# Metabolites in fasting whole saliva of healthy young adults (Homo sapiens), negative-mode HILIC LC-MS

Unstimulated whole saliva was spat by healthy young adult volunteers in Okinawa, Japan, after an overnight fast, then quenched in cold methanol and filtered to remove proteins and cells. Small polar metabolites were separated by hydrophilic-interaction chromatography and detected by Orbitrap mass spectrometry in negative ionization mode. Whole saliva mixes secretions of the salivary glands with shed oral epithelial cells, oral bacteria and traces of diet, so its metabolites come from all of these sources.

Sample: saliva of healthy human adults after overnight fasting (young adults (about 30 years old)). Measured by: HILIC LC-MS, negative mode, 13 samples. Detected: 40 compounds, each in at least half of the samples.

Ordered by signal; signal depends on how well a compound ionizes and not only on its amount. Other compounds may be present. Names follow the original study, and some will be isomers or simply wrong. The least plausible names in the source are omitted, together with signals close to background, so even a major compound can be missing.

- Uric acid
- Taurine
- Phosphoethanolamine
- Glycerophosphoric acid
- Lysine
- Leucine
- Xanthine
- Glucose 6-phosphate
- N-Acetylaspartic acid
- Phosphoglyceric acid
- Glutamine
- Ornithine
- Citric acid
- UDP-N-acetylglucosamine
- Valine
- Phosphoenolpyruvic acid
- Sedoheptulose 7-phosphate
- Isoleucine
- Creatine
- Fructose 6-phosphate
- myo-Inositol
- Pentose phosphate
- 1,5-Anhydroglucitol
- Succinic acid
- UDP-glucose
- Citramalic acid
- UMP
- Gluconic acid
- Malic acid
- Creatinine
- 2-Oxoglutaric acid
- Pseudouridine
- Fructose 1,6-bisphosphate
- Indoxyl sulfate
- Uridine
- Phosphocreatine
- 6-Phosphogluconic acid
- CDP-ethanolamine
- GMP
- UDP-glucuronic acid

Uric acid leads the list by a wide margin, followed by taurine, which fits urate's known role as a major antioxidant in saliva. Many phosphorylated intermediates of glycolysis and the pentose-phosphate pathway are detected, along with nucleotide sugars such as UDP-glucose and UDP-N-acetylglucosamine; these likely come from shed oral cells and microbes rather than from glandular secretion alone.